**Negative-mode metabolites in rumen fluid of Holstein cows at calving**

Rumen fluid was collected by oral stomach tube on the day of calving from Holstein dairy cows fed a basal total mixed ration without supplemental chromium. The rumen holds a dense microbial community that ferments feed into short-chain fatty acids and many smaller products. Extracts were profiled by untargeted reverse-phase LC-MS/MS in negative ion mode, which favours acids and other anionic compounds.

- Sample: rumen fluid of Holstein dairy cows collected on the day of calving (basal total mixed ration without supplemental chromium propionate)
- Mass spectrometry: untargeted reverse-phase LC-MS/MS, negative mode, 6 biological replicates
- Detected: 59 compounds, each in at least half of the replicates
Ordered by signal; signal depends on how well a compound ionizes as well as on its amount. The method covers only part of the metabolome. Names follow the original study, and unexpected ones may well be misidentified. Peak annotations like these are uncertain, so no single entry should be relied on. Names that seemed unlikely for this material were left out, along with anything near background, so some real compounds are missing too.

1. Azelaic acid
2. 3-Hydroxybenzoic acid
3. Glutaric acid
4. 2'-Deoxyinosine
5. Phenyllactic acid
6. 2-Hydroxy-3-methylbutyric acid
7. Hydrocinnamic acid
8. Adipic acid
9. Suberic acid
10. 4-Ethylphenol
11. Desaminotyrosine
12. 3-Hydroxybutyric acid
13. Succinic acid
14. Xanthosine
15. Uridine
16. Stearic acid
17. 3-Hydroxy-3-methylglutaric acid
18. p-Cresol
19. Malic acid
20. 2-Oxobutanoic acid
21. Thymidine
22. 4-Hydroxyphenyllactic acid
23. Pseudouridine
24. Arabinose
25. 4-Hydroxyphenylacetic acid
26. Heptanoic acid
27. Caproic acid
28. Uric acid
29. Gluconic acid
30. Cinnamic acid
31. Ribose
32. Deoxycholic acid
33. Citric acid
34. Glucose
35. Syringic acid
36. Fructose
37. Phenylpyruvic acid
38. 2-Aminoadipic acid
39. Phenylacetylglycine
40. Ala-Ile
41. UMP
42. Arachidic acid
43. Caffeic acid
44. Aspartic acid
45. Indolelactic acid
46. Capric acid
47. Histidine
48. Phe-Pro
49. 2-Oxoglutaric acid
50. Citrulline
51. trans-Aconitic acid
52. Guanosine
53. Glu-Glu
54. Galacturonic acid
55. Genistein
56. LPE 18:1
57. Malonic acid
58. AMP
59. IMP

Dicarboxylic acids rank high, including azelaic, glutaric, adipic and suberic acid. So do aromatic products of microbial fermentation such as phenyllactic acid, hydrocinnamic acid, 4-ethylphenol, desaminotyrosine and p-cresol, which bacteria form from aromatic amino acids and plant phenolics. Samples taken by stomach tube can carry some saliva even after the first portion is discarded.